# Cecal metabolites of Charles River versus Jackson C57BL/6 mice

Female C57BL/6 mice from Charles River Laboratories and from Jackson Laboratories were housed on the same chow for a week before cecal contents were analysed by untargeted mass spectrometry. Charles River mice develop very high blood parasite loads after Plasmodium yoelii 17XNL infection, whereas Jackson mice resist this, a difference tied to their gut bacteria.

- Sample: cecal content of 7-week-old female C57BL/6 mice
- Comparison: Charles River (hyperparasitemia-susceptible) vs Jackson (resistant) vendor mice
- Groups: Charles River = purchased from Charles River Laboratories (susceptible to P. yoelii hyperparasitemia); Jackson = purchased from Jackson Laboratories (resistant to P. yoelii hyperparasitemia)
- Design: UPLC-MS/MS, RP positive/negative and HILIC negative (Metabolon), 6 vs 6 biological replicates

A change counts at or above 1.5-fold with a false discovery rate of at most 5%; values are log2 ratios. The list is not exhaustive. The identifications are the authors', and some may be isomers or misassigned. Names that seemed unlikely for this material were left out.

Of 586 compounds compared, 47 were higher and 36 lower in “Charles River” than in “Jackson”.

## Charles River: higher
dTMP: +4.1, 6/6 agree; dAMP: +4.0, 6/6 agree; Adenine: +3.7, 6/6 agree; Deoxyadenosine: +3.0, 6/6 agree; dCMP: +3.0, 6/6 agree; N-Acetylcitrulline: +2.8, 6/6 agree; N-Acetylserine: +2.8, 6/6 agree; Adenosine: +2.4, 6/6 agree; Phosphocholine: +2.2, 6/6 agree; Fumaric acid: +2.1, 6/6 agree.
Enterolactone: +2.0, 6/6 agree; N-Acetylthreonine: +1.9, 6/6 agree; 2-(4-Hydroxyphenyl)propionic acid: +1.9, 6/6 agree; 3-Methyladipic acid: +1.9, 6/6 agree; Deoxyinosine: +1.9, 6/6 agree; UMP: +1.7, 6/6 agree; Deoxycytidine: +1.6, 6/6 agree; N,N'-Diacetylchitobiose: +1.6, 6/6 agree; FAD: +1.5, 6/6 agree; Cytosine: +1.3, 6/6 agree.
AMP: +1.3, 5/6 agree; Thymidine: +1.3, 6/6 agree; CAR 14:0: +1.2, 5/6 agree; 2-Hydroxy-3-methylpentanoic acid: +1.2, 6/6 agree; PE 16:0_18:1: +1.2, 6/6 agree; Argininosuccinic acid: +1.2, 6/6 agree; Dimethylglycine: +1.1, 6/6 agree; Ribitol: +1.1, 6/6 agree; Indole-3-acetic acid: +1.1, 6/6 agree; PE 16:0_20:4 (tentative): +1.1, 6/6 agree.
Pterin: +1.0, 6/6 agree; Phenylacetic acid: +1.0, 6/6 agree; PE 16:0_18:2: +1.0, 6/6 agree; Ergothioneine: +1.0, 6/6 agree; Dodecanedioic acid: +1.0, 6/6 agree; Undecanedioic acid: +1.0, 6/6 agree; gamma-Glu-Glu: +1.0, 6/6 agree; N-Acetylhistidine: +0.9, 6/6 agree; Ornithine: +0.9, 6/6 agree; Sebacic acid: +0.9, 6/6 agree.
N2-Acetylornithine: +0.8, 6/6 agree; 5-Methyl-2'-deoxycytidine: +0.8, 6/6 agree; 3-Methylhistidine: +0.8, 6/6 agree; 3-Hydroxyphenylacetic acid: +0.7, 6/6 agree; N-Acetylglutamic acid: +0.7, 6/6 agree.

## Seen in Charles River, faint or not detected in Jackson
5'-Methylthioadenosine: 6/6 replicates; N1,N12-Diacetylspermine: 6/6 replicates.

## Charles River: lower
Glycerophosphocholine: -3.7, 5/5 agree; N-Acetylhistamine: -3.4, 6/6 agree; Oxindole: -3.1, 6/6 agree; Gentisic acid: -3.0, 6/6 agree; Pyruvic acid: -2.6, 6/6 agree; Indolelactic acid: -2.6, 6/6 agree; 3-Aminoisobutyric acid: -2.6, 5/5 agree; Orotidine: -2.2, 2/2 agree; Naringenin: -2.2, 3/3 agree; Histamine: -2.1, 6/6 agree; Genistein: -1.8, 6/6 agree; Imidazolepropionic acid: -1.8, 6/6 agree; 3-Hydroxyhexanoic acid: -1.8, 4/4 agree; 5-Methylcytosine: -1.6, 6/6 agree; N-Acetylcadaverine: -1.5, 6/6 agree; Anserine: -1.5, 6/6 agree; Agmatine: -1.4, 6/6 agree; Spermidine: -1.3, 6/6 agree.
4-Methyl-5-thiazoleethanol: -1.3, 6/6 agree; CAR 3:0;DC: -1.2, 3/3 agree; Glycerophosphoglycerol: -1.2, 6/6 agree; Dihydrocaffeic acid: -1.2, 6/6 agree; Glycerophosphoethanolamine: -1.0, 6/6 agree; 2-Aminoadipic acid: -0.9, 6/6 agree; Imidazoleacetic acid: -0.9, 6/6 agree; Pro-Gly: -0.8, 6/6 agree; Murideoxycholic acid: -0.8, 6/6 agree; O-Sulfotyrosine: -0.7, 6/6 agree; Maltose: -0.7, 6/6 agree; Tryptamine: -0.7, 6/6 agree; N-Acetyl-3-methylhistidine (tentative): -0.7, 6/6 agree; Thioproline: -0.7, 6/6 agree; PC 18:2_20:4 (tentative): -0.7, 6/6 agree; LPC 16:0: -0.7, 6/6 agree; Histidine: -0.7, 6/6 agree; Indole-3-carboxylic acid: -0.6, 6/6 agree.

Deoxyribonucleotides and related bases and nucleosides, including dTMP, dAMP, dCMP, adenine and deoxyadenosine, are much higher in Charles River cecal contents. Glycerophosphocholine, histamine and N-acetylhistamine, indolelactic acid and oxindole are lower. The two colonies differ in microbiota and in rearing history, so not every difference need relate to malaria susceptibility.